Title: TG 20:2_34:1

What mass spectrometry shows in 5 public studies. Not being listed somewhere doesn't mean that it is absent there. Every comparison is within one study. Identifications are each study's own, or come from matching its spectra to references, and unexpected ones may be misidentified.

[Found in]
- blood serum (Homo sapiens) | 1 study
- blood plasma (Homo sapiens) | 1 study
- breast cancer cell lines (Homo sapiens) | 1 study
- EO771 cells (Mus musculus) | 1 study
- blubber (Tursiops truncatus) | 1 study

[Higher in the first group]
- EDTA blood plasma of adults | 6 months after COVID-19 hospitalization vs healthy controls | 1.5× (n=28)
- mouse EO771 breast cancer cells | palmitoleic acid (5 µM, 2 days) vs DMSO | 2.2× (n=3)